**Triacylglycerol species in explanted human aortic valve leaflets from calcific aortic valve stenosis**

Aortic valve leaflets removed during valve replacement surgery from patients with calcific aortic valve stenosis, spanning mild to severe disease, were cryo-milled whole and extracted for lipids. A targeted tandem mass spectrometry assay measured diacylglycerol and triacylglycerol species against internal standards. In this disease the leaflets thicken, stiffen and calcify, and lipid deposition is thought to contribute to that process.

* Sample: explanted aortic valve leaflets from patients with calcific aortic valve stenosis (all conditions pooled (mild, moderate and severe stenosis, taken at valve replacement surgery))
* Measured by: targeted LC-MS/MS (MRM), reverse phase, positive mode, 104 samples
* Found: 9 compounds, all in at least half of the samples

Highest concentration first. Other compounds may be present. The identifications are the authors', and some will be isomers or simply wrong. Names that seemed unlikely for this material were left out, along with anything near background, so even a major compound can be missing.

* TG 54:4
* TG 52:3
* TG 54:5
* TG 50:3
* TG 48:1
* TG 48:2
* TG 56:6
* TG 51:2
* TG 56:8

The triacylglycerols measured in valve tissue are led by species carrying four or three double bonds across 52 to 54 carbons, such as TG 54:4 and TG 52:3, which are consistent with oleate- and linoleate-rich chains. Highly unsaturated TG 56:8 sits far lower. The leaflets were processed whole, so blood and any adherent tissue within them contribute to the lipids measured. The 104 replicates come from 99 individuals, so some are repeat measurements.